**Fecal polar metabolites in cow's-milk-allergic infants after six months of synbiotic versus standard amino acid formula**

Infants with IgE-mediated cow's milk allergy were randomized to an amino acid-based formula with or without a synbiotic. The synbiotic combined the prebiotic fructans inulin and oligofructose with the probiotic Bifidobacterium breve M-16V. This comparison uses stool from infants who outgrew the allergy within a year, taken after six months on either formula. Polar metabolites were measured by targeted reverse-phase LC-MS in negative ion mode.

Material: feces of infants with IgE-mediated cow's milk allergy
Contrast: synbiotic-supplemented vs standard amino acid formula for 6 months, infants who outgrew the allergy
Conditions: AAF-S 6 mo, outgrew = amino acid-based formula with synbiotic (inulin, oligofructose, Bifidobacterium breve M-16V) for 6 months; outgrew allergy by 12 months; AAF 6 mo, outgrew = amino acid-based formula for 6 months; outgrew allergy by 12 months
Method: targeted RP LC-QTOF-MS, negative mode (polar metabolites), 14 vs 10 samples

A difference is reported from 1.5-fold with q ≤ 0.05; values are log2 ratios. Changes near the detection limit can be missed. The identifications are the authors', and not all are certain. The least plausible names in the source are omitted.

Of 71 compounds compared, 3 were higher and 1 lower in “AAF-S 6 mo, outgrew” than in “AAF 6 mo, outgrew”.

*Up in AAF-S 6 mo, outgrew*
{"compound": "Phenylacetylglutamine", "log2 ratio": "+3.6", "same direction in": "10/12"}
{"compound": "Indolelactic acid", "log2 ratio": "+3.4", "same direction in": "13/14"}
{"compound": "Hydroxyphenyllactic acid", "log2 ratio": "+2.4", "same direction in": "12/14"}

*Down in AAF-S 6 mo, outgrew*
{"molecule": "Uridine", "log2 ratio": -2.5, "same direction in": "13/14"}

Indolelactic acid and 4-hydroxyphenyllactic acid were higher with the synbiotic. Infant-type bifidobacteria such as B. breve produce both from tryptophan and tyrosine, so the rise fits the added probiotic strain. A similar shift is seen in synbiotic-fed infants whose allergy persisted, and the infants are separate individuals, so variation in diet and microbiota between them adds noise.